== Octadecenedioic acid ==

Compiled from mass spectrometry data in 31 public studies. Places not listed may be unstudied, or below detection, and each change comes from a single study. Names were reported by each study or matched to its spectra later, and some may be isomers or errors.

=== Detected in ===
* blood plasma (Homo sapiens); 9 studies
* blood serum (Mus musculus); 5 studies
* blood serum (Homo sapiens); 3 studies
* liver (Mus musculus); 3 studies
* feces (Homo sapiens); 2 studies
* grain (Oryza sativa); 2 studies
* leaf (Amaranthus caudatus); 1 study
* seed (Amaranthus caudatus); 1 study
* seed (Amaranthus cruentus); 1 study
* leaf (Amaranthus hypochondriacus); 1 study
* seed (Amaranthus hypochondriacus); 1 study
* skin (Homo sapiens); 1 study
* patient-derived xenograft tumor (Homo sapiens with Mus musculus); 1 study
* breast tumor (Homo sapiens); 1 study
* pancreas (Homo sapiens); 1 study
* cecal contents (Mus musculus); 1 study
* gastrocnemius muscle (Mus musculus); 1 study
* blood plasma (Mus musculus); 1 study
* placenta (Mus musculus); 1 study
* fetal serum (Mus musculus); 1 study
* feces (Mus musculus); 1 study
* cecal content (Rattus norvegicus); 1 study
* blood serum (Rattus norvegicus); 1 study
* blood serum (Sus scrofa); 1 study
* heart (Sus scrofa); 1 study

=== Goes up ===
* calorie restriction (fasted overnight) vs ad libitum feeding (not fasted), in blood serum of 87-week-old female C57BL/6J mice: 2.1x (n=8)
* 4 h time-restricted feeding (fasted overnight) vs ad libitum feeding (not fasted), in blood serum of 87-week-old female C57BL/6J mice: 1.6x (n=7)
* black rice varieties vs red rice varieties, in mature unmilled grains of Asian rice (Oryza sativa) varieties: 2.3x (n=24)
* postnatal day 56 vs postnatal day 21, vehicle-treated, in liver of C57BL/6 mice: 1.7x (n=6)
* cultivar Hopi Red Dye vs Golden Giant, in mature grains of Amaranthus cruentus: 1.5x (n=3)
* acute wound edge day 7 vs unwounded skin, in skin biopsies from the lower leg of older human adults: 2.8x (n=13)
* acute wound edge day 7 vs day 1, in skin biopsies from the lower leg of older human adults: 2.6x (n=13)

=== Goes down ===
* antibiotic treatment vs untreated, in feces of female C57BL/6J mice: 7.6x (n=8)
* hd4 mutant vs wild type, in dehusked grain of Hassawi red rice (Oryza sativa): 2.7x (n=3)
* multiplex Hd2/Hd4/Hd5/GS3/GN1a/Sd1 mutant vs wild type, in dehusked grain of Hassawi red rice (Oryza sativa): 2.4x (n=3)